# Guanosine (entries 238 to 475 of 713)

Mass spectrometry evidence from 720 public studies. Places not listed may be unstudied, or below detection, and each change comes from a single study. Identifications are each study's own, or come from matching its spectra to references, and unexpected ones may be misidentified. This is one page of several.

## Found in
seminal plasma (Homo sapiens) | 1 study
glioma cells (Homo sapiens) | 1 study
pluripotent stem cells (Homo sapiens) | 1 study
definitive endoderm (Homo sapiens) | 1 study
kidney (Homo sapiens) | 1 study
biliary organoids (Homo sapiens) | 1 study
Hep3B cells (Homo sapiens) | 1 study
podocytes (Homo sapiens) | 1 study
gastric cancer cell lines (Homo sapiens) | 1 study
AGS cells (Homo sapiens with Helicobacter pylori) | 1 study
corneal epithelial cells (Homo sapiens) | 1 study
corneal epithelial cells (Homo sapiens with Panax notoginseng) | 1 study
A2780/DDP cells (Homo sapiens) | 1 study
breast (Homo sapiens) | 1 study
bronchial epithelial lining fluid (Homo sapiens) | 1 study
Ramos cells (Homo sapiens) | 1 study
B cells (Homo sapiens with Human gammaherpesvirus 4) | 1 study
PC-3M cells (Homo sapiens) | 1 study
ciPTEC cells (Homo sapiens) | 1 study
skin (Homo sapiens) | 1 study
HEK293T cells (Homo sapiens) | 1 study
patient-derived xenograft tumor (Homo sapiens with Mus musculus) | 1 study
meconium (Homo sapiens) | 1 study
sputum (Homo sapiens) | 1 study
leukocytes (Homo sapiens) | 1 study
MIA PaCa-2 cells (Homo sapiens) | 1 study
oropharynx (Homo sapiens) | 1 study
uterine fluid (Homo sapiens) | 1 study
semen (Homo sapiens) | 1 study
MCF-7 cells (Homo sapiens) | 1 study
HSC-3 cells (Homo sapiens) | 1 study
ciPTEC-14.4 cells (Homo sapiens) | 1 study
NCI-H295R cells (Homo sapiens) | 1 study
activated T cells (Homo sapiens) | 1 study
glioblastoma xenograft (Homo sapiens with Mus musculus) | 1 study
nasal mucus (Homo sapiens) | 1 study
H9 embryonic stem cells (Homo sapiens) | 1 study
ascending aorta (Homo sapiens) | 1 study
follicular fluid (Homo sapiens) | 1 study
red blood cells (Homo sapiens) | 1 study
pancreas (Homo sapiens) | 1 study
Panc 10.05 cells (Homo sapiens) | 1 study
HepG2 cells (Homo sapiens) | 1 study
synovial fluid (Homo sapiens) | 1 study
ISE6 cells (Ixodes scapularis) | 1 study
ISE6 cells (Ixodes scapularis with Anaplasma phagocytophilum) | 1 study
ISE6 cells (Ixodes scapularis with Borrelia burgdorferi) | 1 study
ISE6 cells (Ixodes scapularis with Rickettsia buchneri) | 1 study
leaf (Kandelia obovata) | 1 study
mycelium (Kitasatospora aureofaciens) | 1 study
cultured cells (Komagataella phaffii) | 1 study
shoot (Lavandula angustifolia) | 1 study
promastigotes (Leishmania donovani) | 1 study
promastigotes (Leishmania lainsoni) | 1 study
axenic amastigotes (Leishmania lainsoni) | 1 study
hemolymph plasma (Litopenaeus vannamei with Vibrio parahaemolyticus) | 1 study
bud (Lycium barbarum) | 1 study
forewing (Lycorma delicatula) | 1 study
anterior insular cortex (Macaca fascicularis) | 1 study
parietal cortex (Macaca fascicularis) | 1 study
primary visual cortex (Macaca fascicularis) | 1 study
colon (Macaca fascicularis) | 1 study
hemolymph (Macrobrachium rosenbergii) | 1 study
hepatopancreas (Macrobrachium rosenbergii) | 1 study
flower bud (Malus domestica) | 1 study
root (Medicago sativa) | 1 study
leaf (Medicago sativa) | 1 study
seed (Medicago truncatula) | 1 study
cultured cells (Mesorhizobium metallidurans) | 1 study
cultured cells (Mesotaenium endlicherianum) | 1 study
cultured cells (Micromonas pusilla) | 1 study
intestinal contents (Micropterus salmoides) | 1 study
venom (Micrurus spixii) | 1 study
blood serum (Moschus berezovskii) | 1 study
glioblastoma (Mus musculus) | 1 study
cecal contents (Mus musculus with Clostridioides difficile) | 1 study
bone marrow-derived dendritic cells (Mus musculus) | 1 study
chondrocytes (Mus musculus) | 1 study
duodenal contents (Mus musculus) | 1 study
jejunal contents (Mus musculus) | 1 study
ileal contents (Mus musculus) | 1 study
feces (Mus musculus with Romboutsia ilealis) | 1 study
lung (Mus musculus with Aspergillus fumigatus) | 1 study
skin (Mus musculus) | 1 study
blood (Mus musculus) | 1 study
dorsal skin (Mus musculus) | 1 study
C2C12 cells (Mus musculus) | 1 study
oral squamous cell carcinoma (Mus musculus) | 1 study
femur (Mus musculus) | 1 study
MPC-5 cells (Mus musculus) | 1 study
heart left ventricle (Mus musculus) | 1 study
feces (Mus musculus with Rhizopus microsporus) | 1 study
RAW264.7 cells (Mus musculus) | 1 study
jejunum (Mus musculus) | 1 study
medial prefrontal cortex (Mus musculus) | 1 study
BV-2 cells (Mus musculus) | 1 study
frontal lobe (Mus musculus) | 1 study
feces (Mus musculus with Limosilactobacillus fermentum) | 1 study
KPC cells (Mus musculus) | 1 study
MSIE cells (Mus musculus) | 1 study
MC3T3-E1 cells (Mus musculus) | 1 study
intestine (Mus musculus) | 1 study
CD4+ T cells (Mus musculus) | 1 study
colorectal tumor (Mus musculus) | 1 study
subcutaneous adipose tissue (Mus musculus) | 1 study
colonic contents (Mus musculus) | 1 study
J2 macrophages (Mus musculus) | 1 study
J2 macrophages (Mus musculus with Cowpox virus) | 1 study
gut contents (Mus musculus) | 1 study
intestinal contents (Mus musculus with Escherichia coli) | 1 study
stomach (Mus musculus) | 1 study
NIH-3T3 cells (Mus musculus) | 1 study
small intestinal content (Mus musculus) | 1 study
heart ventricle (Mus musculus) | 1 study
epididymal white adipose tissue (Mus musculus) | 1 study
visceral white adipose tissue (Mus musculus) | 1 study
forebrain (Mus musculus with Toxoplasma gondii) | 1 study
embryonic stem cells (Mus musculus) | 1 study
prostate (Mus musculus) | 1 study
fetal serum (Mus musculus) | 1 study
entorhinal cortex (Mus musculus) | 1 study
primary visual cortex (Mus musculus) | 1 study
mIMCD-3 cells (Mus musculus) | 1 study
peritoneal macrophages (Mus musculus) | 1 study
renal cortex (Mus musculus) | 1 study
renal medulla (Mus musculus) | 1 study
macrophages (Mus musculus) | 1 study
striatum (Mus musculus) | 1 study
articular cartilage (Mus musculus) | 1 study
bone marrow stromal cells (Mus musculus) | 1 study
bone marrow monocytes (Mus musculus) | 1 study
cultured cells (Mycobacterium tuberculosis) | 1 study
post-larva (Mytilus edulis) | 1 study
venom (Naja kaouthia) | 1 study
leaf (Nicotiana benthamiana) | 1 study
leaf (Nicotiana tabacum with Bacillus velezensis) | 1 study
root (Nicotiana tabacum) | 1 study
cultured cells (Nostoc sp.) | 1 study
venom (Ophiophagus hannah) | 1 study
head kidney monocytes/macrophages (Oreochromis niloticus) | 1 study
blood serum (Oreochromis niloticus) | 1 study
aortic valve (Oryctolagus cuniculus) | 1 study
blood plasma (Oryctolagus cuniculus) | 1 study
abdominal aorta (Oryctolagus cuniculus) | 1 study
developing grain (Oryza sativa) | 1 study
leaf (Oryza sativa) | 1 study
seed (Oryza sativa) | 1 study
seedling (Oryza sativa) | 1 study
leaf (Osmanthus fragrans) | 1 study
blood plasma (Ovis aries) | 1 study
colonic contents (Ovis aries) | 1 study
feces (Ovis aries) | 1 study
longissimus dorsi muscle (Ovis aries) | 1 study
root (Paeonia lactiflora) | 1 study
feces (Panthera tigris altaica) | 1 study
rhizome (Paris fargesii) | 1 study
rhizome (Paris forrestii) | 1 study
rhizome (Paris polyphylla) | 1 study
rhizome (Paris polyphylla var. yunnanensis) | 1 study
cultured cells (Pasteurella multocida) | 1 study
cultured cells (Pelagibacterales bacterium LSUCC0261) | 1 study
gill (Penaeus vannamei) | 1 study
hepatopancreas (Penaeus vannamei) | 1 study
mycelium (Penicillium italicum) | 1 study
root (Peucedanum praeruptorum) | 1 study
stem (Peucedanum praeruptorum) | 1 study
leaf (Peucedanum praeruptorum) | 1 study
flower (Peucedanum praeruptorum) | 1 study
fruit (Peucedanum praeruptorum) | 1 study
leaf (Piper sarmentosum) | 1 study
flower (Piper sarmentosum) | 1 study
fruit (Piper sarmentosum) | 1 study
root (Piper sarmentosum) | 1 study
stem (Piper sarmentosum) | 1 study
hemolymph (Plagiodera versicolora) | 1 study
leaf (Populus deltoides) | 1 study
phloem (Populus deltoides) | 1 study
cultured cells (Prochlorococcus marinus) | 1 study
cultured cells (Proteus mirabilis) | 1 study
root (Prunus mume with Prunus persica) | 1 study
root (Prunus mume) | 1 study
cultured cells (Prymnesium polylepis) | 1 study
cultured cells (Pseudomonas protegens) | 1 study
cultured cells (Pseudomonas putida) | 1 study
cultured cells (Pseudomonas umsongensis) | 1 study
brain (Rattus norvegicus) | 1 study
colon (Rattus norvegicus) | 1 study
kidney (Rattus norvegicus) | 1 study
myocardium (Rattus norvegicus) | 1 study
intestinal contents (Rattus norvegicus) | 1 study
trigeminal nucleus caudalis (Rattus norvegicus) | 1 study
urine (Rattus norvegicus) | 1 study
blood plasma (Rattus norvegicus) | 1 study
left ventricle (Rattus norvegicus) | 1 study
hippocampus (Rattus norvegicus) | 1 study
NRK-49F cells (Rattus norvegicus) | 1 study
bark (Salix integra) | 1 study
bark (Salix miyabeana) | 1 study
flower (Salix songarica) | 1 study
leaf (Salix songarica) | 1 study
bark (Salix × jiangsuensis) | 1 study
gill (Scapharca subcrenata) | 1 study
shoot (Secale cereale) | 1 study
liver (Silurus meridionalis) | 1 study
intestinal contents (Siniperca chuatsi) | 1 study
leaf (Solanum habrochaites) | 1 study
glandular trichome (Solanum habrochaites) | 1 study
root tip (Solanum lycopersicum) | 1 study
glandular trichome (Solanum lycopersicum) | 1 study
tuber (Solanum tuberosum) | 1 study
leaf (Solanum tuberosum) | 1 study
shoot (Solanum tuberosum) | 1 study
seed (Sorghum bicolor) | 1 study
whole plant (Spirodela polyrhiza) | 1 study
cultured cells (Streptococcus pneumoniae) | 1 study
cultured cells (Streptococcus pyogenes) | 1 study
cultured cells (Streptomyces clavuligerus) | 1 study
embryo (Strongylocentrotus purpuratus) | 1 study
feces (Sus scrofa) | 1 study
cecal content (Sus scrofa) | 1 study
cervix (Sus scrofa) | 1 study
endometrium (Sus scrofa) | 1 study
jejunum (Sus scrofa) | 1 study
placenta (Sus scrofa) | 1 study
milk (Sus scrofa) | 1 study
liver (Sus scrofa) | 1 study
longissimus dorsi muscle (Sus scrofa) | 1 study
ileum (Sus scrofa) | 1 study
jejunal contents (Sus scrofa) | 1 study
cultured cells (Synechococcus sp.) | 1 study
feces (Taeniopygia guttata) | 1 study
pupa (Telenomus remus) | 1 study
larva (Thitarodes xiaojinensis) | 1 study
feces (Trachemys scripta elegans) | 1 study
fruiting body (Tremella fuciformis) | 1 study
cultured cells (Trichosporon asahii) | 1 study
anther (Triticum aestivum with Fusarium graminearum) | 1 study
leaf (Triticum aestivum) | 1 study